## 2-Hexen-1-ol

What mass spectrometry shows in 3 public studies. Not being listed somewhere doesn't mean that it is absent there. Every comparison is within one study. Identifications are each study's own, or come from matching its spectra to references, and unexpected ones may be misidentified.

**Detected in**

feces (Ailuropoda melanoleuca)  1 study
wine (Vitis vinifera with Saccharomyces cerevisiae)  1 study
berry (Vitis vinifera)  1 study

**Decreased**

deficit irrigation vs full irrigation of Merlot vines — wine microvinified from Vitis vinifera cv. Merlot grapes — 1.9x (n=7)